# Polar metabolites in Lotus japonicus shoots grown with 50 mM NaCl from germination versus no salt

Lotus japonicus seedlings were exposed to 50 mM NaCl from germination onwards, on agar and then in soil, and grown for 28 days in total. Controls received nutrient solution without salt. Whole shoots were sampled in the middle of the light period, and their polar extracts were profiled by GC-MS with normalization to fresh weight.

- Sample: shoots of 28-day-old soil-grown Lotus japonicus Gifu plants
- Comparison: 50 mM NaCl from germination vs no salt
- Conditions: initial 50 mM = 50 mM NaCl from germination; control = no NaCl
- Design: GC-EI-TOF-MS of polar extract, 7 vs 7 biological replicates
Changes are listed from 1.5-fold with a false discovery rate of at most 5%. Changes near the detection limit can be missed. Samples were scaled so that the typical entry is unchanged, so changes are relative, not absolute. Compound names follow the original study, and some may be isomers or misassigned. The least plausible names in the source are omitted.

Of 57 compounds compared, 14 were higher and 16 lower in “initial 50 mM” than in “control”.

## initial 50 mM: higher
- Fructose	7.7×, 7/7 agree, q=6e-06
- Maltose	6.3×, 7/7 agree, q=5e-07
- Serine	5.9×, 7/7 agree, q=2e-06
- Glucose	4.8×, 7/7 agree, q=0.0003
- Pipecolic acid	4.2×, 7/7 agree, q=4e-08
- 4-O-Methyl-myo-inositol	3.5×, 7/7 agree, q=3e-10
- Proline	3.2×, 7/7 agree, q=5e-07
- Putrescine	3.1×, 7/7 agree, q=2e-07
- Galactose	1.9×, 6/7 agree, q=0.003
- Threonine	1.8×, 7/7 agree, q=0.002
- Leucine	1.7×, 6/6 agree, q=0.0002
- Lysine	1.7×, 7/7 agree, q=0.0002
- Glycerol	1.5×, 7/7 agree, q=0.005
- Glycine	1.5×, 7/7 agree, q=4e-05

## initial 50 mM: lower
- Malonic acid	62×, 6/6 agree, q=3e-09
- Malic acid	11×, 7/7 agree, q=3e-10
- Citric acid	9.4×, 7/7 agree, q=3e-09
- Phosphate	7.1×, 7/7 agree, q=1e-08
- Succinic acid	4.1×, 7/7 agree, q=4e-08
- Fumaric acid	3.2×, 7/7 agree, q=4e-06
- Glutamine	2.7×, 7/7 agree, q=0.002
- Shikimic acid	2.3×, 6/6 agree, q=0.0001
- 4-Hydroxycinnamic acid	2.3×, 7/7 agree, q=0.007
- Glucose 6-phosphate	2.2×, 7/7 agree, q=0.009
- Glutamic acid	2.1×, 7/7 agree, q=0.002
- Galactinol	1.8×, 7/7 agree, q=0.004
- Threonic acid	1.8×, 7/7 agree, q=0.0004
- Glyceric acid	1.7×, 7/7 agree, q=0.0004
- Erythronic acid	1.6×, 7/7 agree, q=0.0004
- Alanine	1.5×, 6/6 agree, q=0.006

Soluble sugars (fructose, maltose, glucose) rise strongly, together with serine, pipecolic acid, 4-O-methyl-myo-inositol, proline and putrescine. Malonic acid drops steeply, and malate, citrate, succinate, fumarate and phosphate also fall. Salt from germination slows growth, so some differences may partly reflect plant size or development rather than salt alone.